## Human EDTA plasma metabolites after holding blood at 25 °C versus 4 °C before centrifugation, fasting donors

Blood from fasting healthy adults was collected in EDTA tubes and kept as whole blood either at room temperature (25 °C) or at 4 °C for delays between about 5 and 210 minutes before centrifugation. Blood cells remain metabolically active until plasma is separated, and cooling slows this activity. Plasma was analysed by untargeted reversed-phase LC-MS.

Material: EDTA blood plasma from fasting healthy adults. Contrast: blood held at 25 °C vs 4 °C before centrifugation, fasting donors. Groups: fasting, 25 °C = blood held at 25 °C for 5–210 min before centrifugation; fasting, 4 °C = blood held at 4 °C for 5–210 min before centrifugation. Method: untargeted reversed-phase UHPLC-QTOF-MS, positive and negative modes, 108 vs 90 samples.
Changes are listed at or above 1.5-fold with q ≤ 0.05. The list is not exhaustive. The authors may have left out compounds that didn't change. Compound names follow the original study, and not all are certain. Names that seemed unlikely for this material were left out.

Of 8 compounds tested, 1 was higher and none lower in “fasting, 25 °C” than in “fasting, 4 °C”.

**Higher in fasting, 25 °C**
- Pyruvic acid	1.9x, 105/108 agree

Pyruvic acid is higher when blood waits at room temperature rather than on cold storage, in line with ongoing glycolysis by blood cells at the warmer temperature. Both groups span the same range of delays, from minutes to several hours. The replicates are repeat samples, taken at several delay times, from 28 donors, not independent individuals.